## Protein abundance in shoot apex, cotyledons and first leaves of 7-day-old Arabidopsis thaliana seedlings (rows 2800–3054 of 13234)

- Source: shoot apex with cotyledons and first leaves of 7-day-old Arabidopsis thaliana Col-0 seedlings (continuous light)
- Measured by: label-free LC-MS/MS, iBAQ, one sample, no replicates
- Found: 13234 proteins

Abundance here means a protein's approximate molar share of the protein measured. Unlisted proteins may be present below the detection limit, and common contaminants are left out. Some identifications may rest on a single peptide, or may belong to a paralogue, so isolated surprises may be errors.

- At3g60440 (Phosphoglycerate mutase family protein)	36 ppm
- At5g06110 (Cell division related protein-like)	36 ppm
- APX6 (Putative L-ascorbate peroxidase 6)	36 ppm
- At5g51010 (Rubredoxin-like superfamily protein)	36 ppm
- At1g65985 (Uncharacterized protein At1g65985)	36 ppm
- At3g07320 (glucan endo-1,3-beta-D-glucosidase)	36 ppm
- PFK5 (ATP-dependent 6-phosphofructokinase 5, chloroplastic)	36 ppm
- HLB1 (Protein HLB1)	36 ppm
- RPT4B (26S proteasome regulatory subunit S10B homolog B)	36 ppm
- INVE (Alkaline/neutral invertase E, chloroplastic)	36 ppm
- AT5G65760	36 ppm
- PVA13 (Vesicle-associated protein 1-3)	36 ppm
- EMB2731 (ER membrane protein complex subunit 8/9 homolog)	36 ppm
- AGD5 (ADP-ribosylation factor GTPase-activating protein AGD5)	36 ppm
- FHIT (Bifunctional bis(5'-adenosyl)-triphosphatase/adenylylsulfatase FHIT)	36 ppm
- AAE15 (Long-chain-fatty-acid--[acyl-carrier-protein] ligase AEE15, chloroplastic)	36 ppm
- XTH9 (Xyloglucan endotransglucosylase/hydrolase protein 9)	36 ppm
- At1g75460 (ATP-dependent protease La (LON) domain protein)	36 ppm
- At1g64680 (At1g64680)	36 ppm
- PSA3 (Photosystem I assembly factor PSA3, chloroplastic)	36 ppm
- CTL1 (Chitinase-like protein 1)	36 ppm
- At1g18720 (At1g18720/F6A14_17)	36 ppm
- ycf2-A (Protein Ycf2)	35 ppm
- COPT6 (Copper transporter 6)	35 ppm
- CCR4-1 (Carbon catabolite repressor protein 4 homolog 1)	35 ppm
- RER2 (Protein RETICULATA-RELATED 2, chloroplastic)	35 ppm
- EIF4B2 (Eukaryotic translation initiation factor 4B2)	35 ppm
- At4g38690 ((thale cress) hypothetical protein)	35 ppm
- PPCS1 (Phosphopantothenate--cysteine ligase 1)	35 ppm
- NQR (NADPH:quinone oxidoreductase)	35 ppm
- PAE12 (Pectin acetylesterase 12)	35 ppm
- MTERF4 (Transcription termination factor MTERF4, chloroplastic)	35 ppm
- At1g05350 (Ubiquitin-like modifier-activating enzyme 5)	35 ppm
- At3g01130 (ATP synthase E chain)	35 ppm
- At2g18770 (Signal recognition particle receptor subunit beta)	35 ppm
- At5g03430 (FAD synthase)	35 ppm
- AAK6 (Adenylate kinase isoenzyme 6 homolog)	35 ppm
- At5g37475 (Eukaryotic translation initiation factor 3 subunit J)	35 ppm
- D14 (Strigolactone esterase D14)	35 ppm
- At2g22400 (Uncharacterized protein At2g22400)	35 ppm
- At4g01897 (At4g01897)	35 ppm
- At3g07640 ((thale cress) hypothetical protein)	35 ppm
- CPSF73-I (Cleavage and polyadenylation specificity factor subunit 3-I)	35 ppm
- At3g12130 (Zinc finger CCCH domain-containing protein 36)	35 ppm
- SRK2G (Serine/threonine-protein kinase SRK2G)	35 ppm
- At5g67630 (RuvB-like helicase)	35 ppm
- At1g03350 (BSD domain-containing protein)	35 ppm
- SPP3B (Probable sucrose-phosphatase 3b)	35 ppm
- At3g57990 (Uncharacterized protein)	35 ppm
- NUDT14 (Nudix hydrolase 14, chloroplastic)	35 ppm
- STL2P (SEC12-like protein 2)	35 ppm
- RH47 (DEAD-box ATP-dependent RNA helicase 47, mitochondrial)	35 ppm
- At1g19880 (Regulator of chromosome condensation (RCC1) family protein)	35 ppm
- At3g18390 (EMB1865)	35 ppm
- At5g57460 (AT5G57460 protein)	35 ppm
- At4g00090 (AT4g00090/F6N15_8)	35 ppm
- At3g07010 (Probable pectate lyase 8)	35 ppm
- LON1 (Lon protease homolog 1, mitochondrial)	35 ppm
- PME68 (Probable pectinesterase 68)	35 ppm
- At5g10460 (At5g10460)	35 ppm
- FTSHI5 (Probable inactive ATP-dependent zinc metalloprotease FTSHI 5, chloroplastic)	35 ppm
- At1g21770 (Acyl-CoA N-acyltransferases (NAT) superfamily protein)	35 ppm
- RPN13 (26S proteasome regulatory subunit RPN13)	35 ppm
- At3g09860 (Uncharacterized protein)	35 ppm
- At1g06900 (Nardilysin-like)	35 ppm
- At4g26370 (Antitermination NusB domain-containing protein)	35 ppm
- PNSB4 (Photosynthetic NDH subunit of subcomplex B 4, chloroplastic)	35 ppm
- PDF1A (Peptide deformylase 1A, chloroplastic/mitochondrial)	35 ppm
- HSP90-3 (Heat shock protein 90-3)	35 ppm
- FACE1 (CAAX prenyl protease 1 homolog)	35 ppm
- At2g26230 (Uricase)	35 ppm
- QUA3 (Probable pectin methyltransferase QUA3)	35 ppm
- At1g68300 ((thale cress) hypothetical protein)	35 ppm
- PP2A1 (Serine/threonine-protein phosphatase PP2A-1 catalytic subunit)	35 ppm
- DEGP7 (Protease Do-like 7)	35 ppm
- PES1 (Phytyl ester synthase 1, chloroplastic)	35 ppm
- CYCLASE3 (Cyclase-like protein 3)	35 ppm
- SEC8 (Exocyst complex component SEC8)	35 ppm
- RPS11B (Small ribosomal subunit protein uS17y)	35 ppm
- AT5G40490	34 ppm
- TFCB (Tubulin-folding cofactor B)	34 ppm
- At1g04850 (UBA domain-containing protein)	34 ppm
- At3g49140 (Uncharacterized protein At3g49140)	34 ppm
- AP2M (AP-2 complex subunit mu)	34 ppm
- EXPA11 (Expansin-A11)	34 ppm
- At5g62930 (GDSL esterase/lipase At5g62930)	34 ppm
- GRP3S (Glycine-rich protein 3 short isoform)	34 ppm
- MPK6 (Mitogen-activated protein kinase 6)	34 ppm
- SCPL46 (Serine carboxypeptidase-like 46)	34 ppm
- ATE1	34 ppm
- At4g13720 (Inosine triphosphate pyrophosphatase)	34 ppm
- At3g07470 (DUF538 family protein)	34 ppm
- At2g17972 (Expressed protein)	34 ppm
- CBSCBS2 (SNF1-related protein kinase regulatory subunit gamma-1-like)	34 ppm
- At5g15910 (NAD(P)-binding Rossmann-fold superfamily protein)	34 ppm
- SCPL29 (Serine carboxypeptidase-like 29)	34 ppm
- At1g13570 (F-box/FBD/LRR-repeat protein At1g13570)	34 ppm
- TRM112B (Multifunctional methyltransferase subunit TRM112 homolog B)	34 ppm
- LOX1 (Linoleate 9S-lipoxygenase 1)	34 ppm
- RABF2B (Ras-related protein RABF2b)	34 ppm
- ASNAP2 (Alpha-soluble NSF attachment protein 2)	34 ppm
- U1A (U1 small nuclear ribonucleoprotein A)	34 ppm
- NUP50A (Nuclear pore complex protein NUP50A)	34 ppm
- At1g09150 ((thale cress) hypothetical protein)	34 ppm
- HSP90-4 (Heat shock protein 90-4)	34 ppm
- GRXC1 (Glutaredoxin-C1)	34 ppm
- At4g32930 (Uncharacterized protein)	34 ppm
- LEA14 (Probable desiccation-related protein LEA14)	34 ppm
- At5g02940 (Putative ion channel POLLUX-like 1)	34 ppm
- BSL2 (Serine/threonine-protein phosphatase BSL2)	34 ppm
- CIA1 (Protein CIA1)	34 ppm
- At1g60070 (AP-1 complex subunit gamma-2)	34 ppm
- RPN9B (26S proteasome non-ATPase regulatory subunit 13 homolog B)	34 ppm
- NIFU4 (NifU-like protein 4, mitochondrial)	34 ppm
- At1g28660 (GDSL esterase/lipase At1g28660)	34 ppm
- At1g21900 (Transmembrane emp24 domain-containing protein p24delta5)	34 ppm
- PAB5 (Polyadenylate-binding protein 5)	34 ppm
- At5g39590 ((thale cress) hypothetical protein)	34 ppm
- At1g66250 (Glucan endo-1,3-beta-glucosidase 2)	33 ppm
- At5g39080 (Uncharacterized protein)	33 ppm
- BGAL8 (Beta-galactosidase 8)	33 ppm
- LPAT1 (1-acyl-sn-glycerol-3-phosphate acyltransferase LPAT1, chloroplastic)	33 ppm
- AMPD (AMP deaminase)	33 ppm
- At1g56700 (Peptidase C15, pyroglutamyl peptidase I-like protein)	33 ppm
- RH37 (DEAD-box ATP-dependent RNA helicase 37)	33 ppm
- At1g51160 (Trafficking protein particle complex subunit)	33 ppm
- HSP70-15 (Heat shock 70 kDa protein 15)	33 ppm
- AT5G05520	33 ppm
- At5g19860 (Uncharacterized protein)	33 ppm
- RABG3C (Ras-related protein RABG3c)	33 ppm
- ND1 (NADH-ubiquinone oxidoreductase chain 1)	33 ppm
- At1g51560 (CREG-like beta-barrel domain-containing protein)	33 ppm
- FPGS1 (Folylpolyglutamate synthase)	33 ppm
- NFYB2 (Nuclear transcription factor Y subunit B-2)	33 ppm
- HSP70-16 (Heat shock 70 kDa protein 16)	33 ppm
- DJ1F (DJ-1 protein homolog F)	33 ppm
- GSTT1 (Glutathione S-transferase T1)	33 ppm
- At4g26210 (Copia-like retroelement pol polyprotein)	33 ppm
- CTPA1 (Carboxyl-terminal-processing peptidase 1, chloroplastic)	33 ppm
- CDA1 (Cytidine deaminase 1)	33 ppm
- PDCB4 (PLASMODESMATA CALLOSE-BINDING PROTEIN 4)	33 ppm
- KCS8 (3-ketoacyl-CoA synthase 8)	33 ppm
- At2g43780 (At2g43780/F18O19.11)	33 ppm
- At1g70650 (Uncharacterized protein)	33 ppm
- At3g15090 (AT3g15090/K15M2_24)	33 ppm
- At4g10000 (Thioredoxin family protein)	33 ppm
- SUS1 (Sucrose synthase 1)	33 ppm
- RKL1 (Probable inactive receptor kinase At1g48480)	33 ppm
- BGAL2 (Beta-galactosidase 2)	33 ppm
- RH5 (DEAD-box ATP-dependent RNA helicase 5)	33 ppm
- CPN60B4 (Chaperonin 60 subunit beta 4, chloroplastic)	33 ppm
- PCK2 (Phosphoenolpyruvate carboxykinase (ATP) 2)	33 ppm
- BSK5 (Serine/threonine-protein kinase BSK5)	33 ppm
- MDN1 (Midasin)	33 ppm
- At4g32130 (ER membrane protein complex subunit 7 homolog)	33 ppm
- At1g09740 ((thale cress) hypothetical protein)	33 ppm
- At1g55090 (Glutamine-dependent NAD(+) synthetase)	33 ppm
- TPR1	33 ppm
- HPCA1 (Leucine-rich repeat receptor protein kinase HPCA1)	33 ppm
- TOPP1 (Serine/threonine-protein phosphatase PP1 isozyme 1)	33 ppm
- AT3G62840	33 ppm
- At1g33490 (E3 ubiquitin-protein ligase)	33 ppm
- At2g34970 (Translation initiation factor eIF2B subunit epsilon)	33 ppm
- At1g22630 (Uncharacterized protein)	33 ppm
- RLK902 (Probable inactive receptor kinase RLK902)	33 ppm
- PLIM2A (LIM domain-containing protein PLIM2a)	33 ppm
- RPL24C (Probable ribosome biogenesis protein RLP24)	33 ppm
- At5g38060 (Carboxypeptidase)	33 ppm
- RH22 (DEAD-box ATP-dependent RNA helicase 22)	33 ppm
- AT5G51400	32 ppm
- At4g12590 (ER membrane protein complex subunit 3)	32 ppm
- ABCB25 (ABC transporter B family member 25, mitochondrial)	32 ppm
- PEX4 (Protein PEROXIN-4)	32 ppm
- TMN11 (Transmembrane 9 superfamily member 11)	32 ppm
- PUX10 (Plant UBX domain-containing protein 10)	32 ppm
- CGR3 (Probable pectin methylesterase CGR3)	32 ppm
- RBP47B' (Polyadenylate-binding protein RBP47B')	32 ppm
- SSL4 (Protein STRICTOSIDINE SYNTHASE-LIKE 4)	32 ppm
- At1g65020 (At1g65020)	32 ppm
- RPS26C (Small ribosomal subunit protein eS26x)	32 ppm
- PDIL5-1 (Protein disulfide-isomerase 5-1)	32 ppm
- COV1 (Protein CONTINUOUS VASCULAR RING 1)	32 ppm
- SKP1A (SKP1-like protein 1A)	32 ppm
- AT1G45688	32 ppm
- ATR2 (NADPH--cytochrome P450 reductase 2)	32 ppm
- MSI2 (WD-40 repeat-containing protein MSI2)	32 ppm
- At5g27430 (Signal peptidase complex subunit 3B)	32 ppm
- ADT6 (Arogenate dehydratase/prephenate dehydratase 6, chloroplastic)	32 ppm
- At4g14100 (Uncharacterized protein At4g14100)	32 ppm
- U2AF65B (Splicing factor U2af large subunit B)	32 ppm
- At1g69030 (BSD domain-containing protein)	32 ppm
- PLR1 (Pyridoxal reductase, chloroplastic)	32 ppm
- At5g06660 (Calcium load-activated calcium channel)	32 ppm
- At3g21140 (Pyridoxamine 5'-phosphate oxidase family protein)	32 ppm
- At3g23325 (Uncharacterized protein At3g23325)	32 ppm
- LYSA1 (Diaminopimelate decarboxylase 1, chloroplastic)	32 ppm
- P4H2 (Prolyl 4-hydroxylase 2)	32 ppm
- At1g26520 (CobW C-terminal domain-containing protein)	32 ppm
- At1g66680 (AR401)	32 ppm
- PPA5 (Soluble inorganic pyrophosphatase 5)	32 ppm
- At5g18400 (Anamorsin homolog)	32 ppm
- At5g03460 ((thale cress) hypothetical protein)	32 ppm
- ERD10 (Dehydrin ERD10)	32 ppm
- RABG3E (Ras-related protein RABG3e)	32 ppm
- GLX2-4 (Probable hydroxyacylglutathione hydrolase 2, chloroplastic)	32 ppm
- BCE2 (Lipoamide acyltransferase component of branched-chain alpha-keto acid dehydrogenase complex, mitochondrial)	32 ppm
- At1g21850 (Sks8)	32 ppm
- At2g43630 (Nucleusenvelope protein)	32 ppm
- At3g02770 (Putative 4-hydroxy-4-methyl-2-oxoglutarate aldolase 1)	32 ppm
- IVD (Isovaleryl-CoA dehydrogenase, mitochondrial)	32 ppm
- At5g24840 (tRNA (guanine-N(7)-)-methyltransferase)	32 ppm
- SS4 (Probable starch synthase 4, chloroplastic/amyloplastic)	32 ppm
- RER3 (Protein RETICULATA-RELATED 3, chloroplastic)	32 ppm
- TIM13 (Mitochondrial import inner membrane translocase subunit TIM13)	32 ppm
- CSI1 (Protein CELLULOSE SYNTHASE INTERACTIVE 1)	32 ppm
- SMB	32 ppm
- At1g50575 ((thale cress) hypothetical protein)	32 ppm
- HCAR (7-hydroxymethyl chlorophyll a reductase, chloroplastic)	32 ppm
- At4g33500 (Probable protein phosphatase 2C 62)	32 ppm
- MKK2 (Mitogen-activated protein kinase kinase 2)	32 ppm
- FTSH3 (ATP-dependent zinc metalloprotease FTSH 3, mitochondrial)	32 ppm
- MRF1 (MA3 DOMAIN-CONTAINING TRANSLATION REGULATORY FACTOR 1)	32 ppm
- GASA4 (Gibberellin-regulated protein 4)	32 ppm
- At1g63290 (Ribulose-phosphate 3-epimerase)	32 ppm
- CARK1 (Receptor-like cytoplasmic kinase 1)	32 ppm
- AGD9 (Probable ADP-ribosylation factor GTPase-activating protein AGD9)	32 ppm
- At1g67680 (Signal recognition particle subunit SRP72)	32 ppm
- FTSH7 (ATP-dependent zinc metalloprotease FTSH 7, chloroplastic)	32 ppm
- PIRL9 (Plant intracellular Ras-group-related LRR protein 9)	32 ppm
- AT4G14420	32 ppm
- RPL10AC (Large ribosomal subunit protein uL1x)	32 ppm
- At3g60340 (Palmitoyl-protein thioesterase 1)	32 ppm
- LTO1 (Thiol-disulfide oxidoreductase LTO1)	31 ppm
- HO1 (Heme oxygenase 1, chloroplastic)	31 ppm
- At2g24860 (At2g24860/F27C12.22)	31 ppm
- At1g79260 (Peroxynitrite isomerase Rv2717c)	31 ppm
- At2g03640 (At2g03640)	31 ppm
- PDAT1 (Phospholipid:diacylglycerol acyltransferase 1)	31 ppm
- At4g21110 (AT4g21110/F7J7_50)	31 ppm
- At3g53560 (Uncharacterized protein)	31 ppm
- TRPA1 (Tryptophan synthase alpha chain)	31 ppm
- At4g09750 (NAD(P)-binding Rossmann-fold superfamily protein)	31 ppm
- At3g50520 (Phosphoglycerate mutase-like protein 4)	31 ppm
- CHUP1 (Protein CHUP1, chloroplastic)	31 ppm
- At5g58110 (AT5g58110/k21l19_90)	31 ppm
- LPAT2 (1-acyl-sn-glycerol-3-phosphate acyltransferase 2)	31 ppm
- DLD (D-lactate dehydrogenase [cytochrome], mitochondrial)	31 ppm
- XK1 (D-ribulose kinase)	31 ppm
- At2g03820 (60S ribosomal export protein NMD3)	31 ppm
- GBF1 (G-box-binding factor 1)	31 ppm
- AT3G05000	31 ppm
- CUL1 (Cullin-1)	31 ppm
- At1g56000 (FAD/NAD(P)-binding oxidoreductase family protein)	31 ppm
- PAPP5 (Serine/threonine-protein phosphatase 5)	31 ppm
- LACS2 (Long chain acyl-CoA synthetase 2)	31 ppm